# TG 18:1_28:2

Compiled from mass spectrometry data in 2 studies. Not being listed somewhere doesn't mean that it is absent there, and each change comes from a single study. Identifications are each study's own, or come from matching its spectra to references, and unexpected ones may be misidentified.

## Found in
* breast cancer cell lines (Homo sapiens) — 1 study
* EO771 cells (Mus musculus) — 1 study

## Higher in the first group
* mouse EO771 breast cancer cells | palmitoleic acid (5 µM, 2 days) vs DMSO | 4.8x (n=3)